**Plasma metabolome of patients in the first months after allogeneic stem cell transplantation (placebo arm) (rows 1–285 of 857)**

Blood plasma was taken from patients in the placebo arm of a randomized trial of long-term azithromycin after allogeneic hematopoietic stem cell transplantation for blood cancers. Azithromycin, a macrolide antibiotic with anti-inflammatory effects, was being tested to prevent lung complications after transplant, but the trial found more relapses with it, and this study links it to impaired T-cell function. Samples were drawn either at the onset of acute graft-versus-host disease or, without it, around day 100, and profiled by untargeted liquid chromatography-mass spectrometry.

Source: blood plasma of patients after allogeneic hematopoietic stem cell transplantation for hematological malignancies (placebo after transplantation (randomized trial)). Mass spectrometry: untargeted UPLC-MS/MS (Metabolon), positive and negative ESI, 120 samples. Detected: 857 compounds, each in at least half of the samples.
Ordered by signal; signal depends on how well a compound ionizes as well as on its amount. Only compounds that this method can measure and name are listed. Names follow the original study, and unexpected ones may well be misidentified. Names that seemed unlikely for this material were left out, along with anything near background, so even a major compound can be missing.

1. Lactic acid
2. Proline
3. Oleic acid or Vaccenic acid
4. Valine
5. Glutamine
6. Palmitic acid
7. Glucose
8. Leucine
9. Isoleucine
10. Alanine
11. Stearic acid
12. Betaine
13. PC 16:0_18:1
14. Linoleic acid
15. PC 16:0_18:2
16. Phenylalanine
17. SM 18:1;O2/24:1 or SM 18:2;O2/24:0 (tentative)
18. Lysine
19. PC 18:0_18:2 (tentative)
20. LPC 16:0
21. Creatinine
22. Urea
23. Carnitine
24. PC 16:0_20:4
25. Choline
26. Ornithine
27. CAR 2:0
28. Threonine
29. alpha-Tocopherol
30. PC 18:0_20:4
31. Citric acid
32. SM 34:1;O2
33. PC 18:0_18:1
34. Stachydrine
35. Phosphate
36. Tryptophan
37. PC 16:0_20:3 (tentative)
38. PC 16:0_22:6
39. Arginine
40. Glutamic acid
41. SM 42:3;O2 (tentative)
42. SM 18:1;O2/22:0 (tentative)
43. Palmitoleic acid
44. Methionine
45. Pyruvic acid
46. LPC 18:0
47. Serine
48. Myristic acid
49. SM 18:1;O2/22:1 or SM 18:2;O2/22:0 or SM 16:1;O2/24:1 (tentative)
50. LPC 18:2
51. LPC 18:1
52. Tyrosine
53. Asparagine
54. Citrulline
55. SM 18:1;O2/24:0
56. Erythronic acid (tentative)
57. 2-Hydroxy-3-methylbutyric acid
58. Cholesterol
59. Glycine
60. SM 18:2;O2/16:0 or SM 18:1;O2/16:1 (tentative)
61. SM 38:1;O2 (tentative)
62. Cystine
63. SM 41:2;O2 (tentative)
64. Fluconazole  found in 93 of 120
65. Uric acid
66. 2-Hydroxybutyric acid or 2-Hydroxyisobutyric acid
67. PC 18:0_22:6
68. SM 18:1;O2/23:0 (tentative)
69. Sulfate (tentative)
70. SM 18:1;O2/18:0
71. SM 18:1;O2/14:0 or SM 16:1;O2/16:0 (tentative)
72. FA 18:3
73. 2-Oxoglutaric acid
74. Arachidonic acid
75. 3-Hydroxybutyric acid
76. Creatine
77. Trigonelline
78. N,N,N-Trimethyl-alanylproline betaine
79. Histidine
80. PC 18:2_18:2  found in 116 of 120
81. 5-Aminovaleric acid betaine
82. PI 18:0_20:4
83. Hydroxyproline
84. Glyceric acid
85. Succinic acid
86. Threonic acid
87. LPC 20:4 (tentative)
88. Pyroglutamic acid
89. Trimethylamine N-oxide
90. N6-Methyllysine
91. PC 16:0_16:0
92. SM 39:1;O2 (tentative)
93. PC 16:0_16:1 (tentative)
94. Cysteinylglycine disulfide (tentative)
95. SM 33:1;O2 (tentative)
96. p-Cresol sulfate
97. PE 18:0_20:4
98. Dimethylglycine
99. N4-Acetylsulfamethoxazole (tentative)  found in 71 of 120
100. Glycerophosphocholine
101. 2,3-Dihydroxybutyric acid
102. Docosahexaenoic acid
103. 2-Piperidone  found in 119 of 120
104. Aconitic acid
105. 1,5-Anhydroglucitol
106. Pipecolic acid
107. SM 18:1;O2/18:1 or SM 18:2;O2/18:0
108. Ketoleucine
109. Pentadecanoic acid
110. SM 18:0;O2/16:0 (tentative)
111. PE 18:0_18:2 (tentative)
112. 3-Hydroxyisobutyric acid  found in 118 of 120
113. PC 18:2_20:4 (tentative)  found in 118 of 120
114. Taurine
115. Lauric acid
116. Heptadecanoic acid
117. Pyroglutamine (tentative)
118. CAR 3:0
119. Kynurenine
120. FA 20:1
121. PE P-18:0/20:4 (tentative)
122. Retinol
123. Deoxycarnitine
124. Bilirubin
125. FA 14:1
126. Quinic acid  found in 114 of 120
127. gamma-Tocopherol or beta-Tocopherol
128. N6,N6,N6-Trimethyllysine
129. SM 35:1;O2
130. 3-Methyl-2-oxovaleric acid
131. N6,N6-Dimethyllysine  found in 119 of 120
132. DG 18:1_18:2
133. CAR 18:1
134. FA 17:1
135. Caffeine  found in 104 of 120
136. 2-Methylserine  found in 112 of 120
137. PC P-16:0/18:2 (tentative)
138. LPC 16:1 (tentative)
139. PC 16:0_18:0
140. Malic acid
141. SM 38:2;O2 (tentative)
142. 3-Aminoisobutyric acid
143. PC 18:1_22:6 (tentative)
144. Ribonic acid
145. N-Acetylserine
146. CMPF
147. FA 20:3
148. Androstenediol disulfate  found in 119 of 120
149. Malonic acid
150. Ethylmalonic acid
151. Phenol sulfate
152. Indoxyl sulfate  found in 115 of 120
153. SM 37:1;O2 (tentative)
154. CAR 4:0
155. PI 18:0_18:2
156. FA 22:5
157. N-Methylproline
158. PC P-16:0/20:4 (tentative)
159. Phenylacetylglutamine
160. CAR 16:0
161. Capric acid
162. N-Methylhydroxyproline  found in 107 of 120
163. N-Methylpipecolic acid
164. 2-Hydroxypalmitic acid
165. Glycochenodeoxycholic acid
166. 2-O-Methylascorbic acid
167. Mannose
168. N,N-Dimethylalanine  found in 107 of 120
169. Sulfamethoxazole  found in 74 of 120
170. CAR 10:0
171. LPC 16:0 (tentative)
172. Cer 18:1;O2/16:0
173. cis-3,4-Methyleneheptanoylcarnitine
174. Cer 42:3;O2 (tentative)
175. PC P-16:0/18:1 (tentative)
176. Fructose
177. Glycoursodeoxycholic acid sulfate  found in 117 of 120
178. PE 18:0_18:1
179. Hippuric acid
180. Fructoselysine
181. Glycoursodeoxycholic acid  found in 118 of 120
182. SM 36:0;O2 (tentative)
183. Sarcosine
184. PE 16:0_18:1
185. Theobromine  found in 108 of 120
186. Pregnenediol disulfate (tentative)
187. Aspartic acid
188. PE P-18:0/18:2 (tentative)
189. Catechol sulfate  found in 115 of 120
190. gamma-Glu-Gln
191. CAR 10:1
192. PE 16:0_20:4 (tentative)
193. SM 18:2;O2/23:1 (tentative)
194. myo-Inositol
195. Thioproline
196. HexCer 18:1;O2/24:1 (tentative)
197. Indolelactic acid
198. Dehydroepiandrosterone sulfate
199. HexCer 18:1;O2/16:0
200. SM 18:2;O2/24:2 (tentative)
201. N-Acetylisoputreanine
202. CAR 8:0
203. FA 22:4
204. Citraconic acid or Glutaconic acid  found in 118 of 120
205. Methylmalonic acid  found in 103 of 120
206. EPA
207. LPE 18:2 (tentative)
208. Uridine
209. 3-Methyl-2-oxobutanoic acid
210. PE P-16:0/20:4 (tentative)
211. Homoarginine
212. Pseudouridine
213. Carotene diol
214. Arachidic acid
215. N-Acetylaspartic acid
216. Hypaphorine
217. LPE 18:0
218. Cer 38:1;O2 (tentative)
219. S-Sulfocysteine
220. Glucuronic acid
221. Mannitol or Sorbitol
222. CAR 18:2 (tentative)
223. PC P-16:0/16:0 (tentative)
224. 2-Oxobutanoic acid  found in 119 of 120
225. DG 18:1_20:4 (tentative)
226. FA 19:1
227. SM 39:2;O2 (tentative)
228. Cer 18:2;O2/22:0 (tentative)
229. LPE 20:4 (tentative)
230. Androsterone sulfate
231. 3,4-Dihydroxybutyric acid
232. PC 14:0_16:0
233. PE 16:0_18:2
234. MG 18:1
235. PE 16:0_22:6 (tentative)
236. CAR 14:1 (tentative)
237. 2-Oxoglutaramic acid (tentative)
238. Caprylic acid
239. Arabonic acid or Xylonic acid
240. SM 40:3;O2 (tentative)
241. Hydroxy-CMPF (tentative)
242. Perfluorooctanesulfonic acid
243. Pro-Hyp
244. Cer 18:1;O2/18:0 (tentative)
245. Allantoin
246. 4-Hydroxyphenyllactic acid
247. LPE 18:1
248. MG 16:0
249. 4-Acetamidobutanoic acid  found in 119 of 120
250. 3-Hydroxy-3-methylglutaric acid
251. LacCer 18:1;O2/16:0
252. PI 16:0_18:1 (tentative)
253. Homostachydrine (tentative)  found in 119 of 120
254. DG 18:1_18:1 (tentative)
255. Maleic acid
256. CAR 18:0
257. LPE 16:0
258. Hypoxanthine
259. CAR 12:0
260. Mannonic acid (tentative)
261. HexCer 18:1;O2/22:0 (tentative)
262. Pantothenic acid
263. Octadecenedioic acid
264. Ribulonic acid or Xylulonic acid or Lyxonic acid (tentative)
265. N1-Methyl-2-pyridone-5-carboxamide
266. PC 14:0_20:4 (tentative)
267. 3-Hydroxypyridine sulfate  found in 115 of 120
268. CAR 11:1
269. Cysteine
270. 3-Hydroxystachydrine (tentative)  found in 107 of 120
271. Glycocholic acid
272. Gluconic acid
273. Xanthine
274. LPC P-16:0 (tentative)
275. SM 43:1;O2 (tentative)
276. PI 18:0_18:1 (tentative)  found in 118 of 120
277. 4-Pyridoxic acid
278. Methionine sulfoxide
279. DG 18:2_20:4 (tentative)
280. N-Acetylthreonine
281. Fumaric acid
282. MG 18:2
283. CAR 14:0
284. Gulonic acid (tentative)  found in 95 of 120
285. SM 32:2;O2 (tentative)

Lactate, free amino acids such as proline, valine and glutamine, free fatty acids, glucose and lipoprotein phosphatidylcholines and sphingomyelins lead the list. Drugs routinely given after transplant, such as the antifungal fluconazole and the antibiotic sulfamethoxazole with its acetylated metabolite, are detected here. They come from the patients' medication rather than from their own metabolism. The 120 samples come from about 109 patients, so some patients contributed more than one sample.